Title: Metabolites of field-collected Riccia ciliifera thalli from a German soil crust

Riccia ciliifera is a small thallose liverwort (order Marchantiales) that grows in biological soil crusts. Thalli were collected in Germany, kept for a few days, cleaned of soil under a microscope, frozen and extracted in cold aqueous methanol. The extracts were profiled by reverse-phase liquid chromatography–mass spectrometry in negative ion mode, and compounds were named by computational matching of their fragment spectra, so the names are putative.

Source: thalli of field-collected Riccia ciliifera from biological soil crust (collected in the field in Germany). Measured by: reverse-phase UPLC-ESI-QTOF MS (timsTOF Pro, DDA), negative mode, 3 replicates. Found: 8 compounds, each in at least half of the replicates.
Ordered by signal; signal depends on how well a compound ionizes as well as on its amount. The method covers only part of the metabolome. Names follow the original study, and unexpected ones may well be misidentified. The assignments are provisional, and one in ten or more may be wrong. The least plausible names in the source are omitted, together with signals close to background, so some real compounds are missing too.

1. Ornithine
2. Malic acid [detected in 2 of 3]
3. LPE 20:5 [detected in 2 of 3]
4. Pyruvic acid [detected in 2 of 3]
5. Coumaric acid
6. LPE 18:0
7. FA 18:1
8. Riboflavin

The named compounds are mostly primary metabolites: ornithine, the organic acids malic and pyruvic acid, and lysophosphatidylethanolamines. Ornithine and malic acid give the strongest signals. Signal strength also depends on how readily each compound ionizes, so it is only a rough guide to relative amounts.